## Carnitine and acylcarnitines in urine of rhesus macaques at necropsy after Plasmodium knowlesi infection

Rhesus macaques infected with Plasmodium knowlesi sporozoites were necropsied during acute infection, one on day 11 and one on day 19, the latter having received a subcurative dose of artemether. Urine was drawn from the bladder by suprapubic aspiration just before necropsy. It was measured with a targeted flow-injection tandem mass spectrometry panel, and the species listed here are carnitine and its acyl esters.

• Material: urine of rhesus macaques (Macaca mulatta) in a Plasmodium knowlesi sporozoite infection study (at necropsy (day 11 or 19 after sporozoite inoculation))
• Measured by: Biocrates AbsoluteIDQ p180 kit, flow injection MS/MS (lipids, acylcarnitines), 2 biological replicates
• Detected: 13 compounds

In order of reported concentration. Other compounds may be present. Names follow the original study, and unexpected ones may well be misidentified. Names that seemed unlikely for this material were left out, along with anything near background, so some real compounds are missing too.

1. Carnitine
2. CAR 2:0
3. CAR 3:0
4. CAR 5:0
5. CAR 5:0;OH or CAR 4:0;DC;Me
6. CAR 8:0
7. CAR 10:0
8. CAR 12:0
9. CAR 6:0 or CAR 4:1;DC
10. CAR 14:0
11. CAR 14:1
12. CAR 18:0
13. CAR 18:2

Free carnitine dominates, with acetylcarnitine a distant second and propionylcarnitine third. Short-chain esters exceed medium- and long-chain ones, which fits renal handling of carnitine. Urine concentration depends on hydration, and no normalization to creatinine is described.